# Metabolites identified in urine of healthy active adults around a submaximal cycling bout

Healthy, recreationally active adults collected urine at set times on the day before, the day of and the day after a 45-minute cycling session at a fixed fraction of their aerobic capacity (VO2max). Metabolites were separated by hydrophilic interaction chromatography and detected by high-resolution Orbitrap mass spectrometry. Compounds were named by matching accurate masses against metabolite databases, with some confirmed against standards. The list pools all collection times.

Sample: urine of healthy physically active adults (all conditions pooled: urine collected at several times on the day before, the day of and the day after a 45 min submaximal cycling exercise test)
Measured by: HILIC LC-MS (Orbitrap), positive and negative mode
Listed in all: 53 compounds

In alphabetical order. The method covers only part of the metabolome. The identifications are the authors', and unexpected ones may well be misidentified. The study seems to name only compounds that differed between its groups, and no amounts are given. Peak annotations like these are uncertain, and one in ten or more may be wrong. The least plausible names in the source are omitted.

1-Methyluric acid
3-Methoxy-4-hydroxyphenylglycol sulfate
Arabinonic acid
Asparagine
CAR 10:0
CAR 8:0
CAR 9:0
Carboxyethylarginine
Chlorotyrosine
Cholic acid
Cholic acid glucuronide
Creatine
Deoxyinosine
Dihydroxybenzoic acid
Dihydroxyoxocholanoic acid
Dihydroxyphenylacetic acid sulfate (tentative)
Dimethyladenosine
Dimethylguanosine
GABA
Glucuronic acid (tentative)
Gly-Leu
Gly-Pro
Guanine
Homovanillic acid sulfate
Hydroxybutyric acid sulfate
Hydroxyheptanoylglycine
Hypoxanthine
Inosine
Keto-decanoylcarnitine
Lactic acid
Leucine
Metanephrine
Methionine
Methyladenosine
Methyllysine
N-Acetylcitrulline
N-Acetylglutamine
N-Acetylleucine
N-Acetylornithine (tentative)
N6-(1-Carboxyethyl)lysine
Oxobutanoic acid
Pantothenic acid
Phenylacetylglycine
Pyruvic acid
Rhamnose (tentative)
Riboflavin
Sorbitol (tentative)
Testosterone sulfate
Tetrahydroaldosterone glucuronide
Threonine
Uric acid
Xanthosine
Xylitol (tentative)

Several compounds belong to purine breakdown, including inosine, deoxyinosine, xanthosine, hypoxanthine, guanine and uric acid, alongside medium-chain acylcarnitines such as CAR 8:0, CAR 9:0 and CAR 10:0. Catecholamine metabolites (metanephrine, homovanillic acid sulfate and 3-methoxy-4-hydroxyphenylglycol sulfate), bile acids and steroid conjugates also appear. The list is a selection of annotated compounds rather than a full inventory, and names marked tentative rest on mass matching alone.